3-Isopropylmalic acid

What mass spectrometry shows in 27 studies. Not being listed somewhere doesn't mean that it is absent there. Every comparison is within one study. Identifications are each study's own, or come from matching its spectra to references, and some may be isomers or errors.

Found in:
• rumen fluid (Bos taurus)  2 studies
• leaf (Camellia sinensis)  2 studies
• feces (Homo sapiens)  2 studies
• root (Arabidopsis thaliana)  1 study
• feces (Bos taurus)  1 study
• leaf (Bougainvillea spectabilis)  1 study
• rumen fluid (Capra hircus)  1 study
• cultured cells (Chlamydomonas reinhardtii)  1 study
• hypocotyl (Cucurbita moschata)  1 study
• leaf (Epimedium brevicornu)  1 study
• leaf (Epimedium brevicornu with Aspergillus cristatus)  1 study
• cecal contents (Gallus gallus)  1 study
• cultured cells (Komagataella phaffii)  1 study
• leaf (Osmanthus fragrans)  1 study
• leaf (Plantago lanceolata)  1 study
• leaf (Solanum tuberosum)  1 study
• cultured cells (Streptomyces virginiae)  1 study
• cultured cells (Tetraselmis chuii)  1 study
• plastisphere (microbial community)  1 study

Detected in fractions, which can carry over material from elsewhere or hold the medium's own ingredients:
• cultured cells, culture medium (Enterococcus faecium)  1 study
• root, root exudate (Gardenia jasminoides)  1 study
• cultured cells, culture medium (Lacticaseibacillus rhamnosus)  1 study
• root exudate, culture medium (Medicago sativa)  1 study
• industrial wastewater, cell-free filtrate (microbial community)  1 study

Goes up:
• after vs before solid-state fermentation with Aspergillus cristatus, in Epimedium brevicornu leaf material for solid-state fermentation: 2.2-fold (n=3)

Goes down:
• confrontation culture with fungal pathogen vs KH13 grown alone, in mycelium of Streptomyces strain KH13 (Streptomyces virginiae) scraped from CPDA plates: 1.6-fold (n=3)
• 70 vs 30 days after pollination, in embryos of developing Juglans mandshurica fruit: 14-fold (n=3)
• rsl2 rsl4 double mutant vs wild type Col-0, in roots of soil-grown Arabidopsis thaliana plants: 2-fold (n=3)

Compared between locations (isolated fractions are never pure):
• aeration tank vs raw water, in 0.2 µm filtrate of industrial saponification wastewater from a wastewater treatment plant: 5.8-fold lower (n=4)
• final sedimentation tank vs contact oxidation reactor, in 0.2 µm filtrate of industrial saponification wastewater from a wastewater treatment plant: 5.2-fold lower (n=4)
• final sedimentation tank vs raw water, in 0.2 µm filtrate of industrial saponification wastewater from a wastewater treatment plant: 50-fold lower (n=4)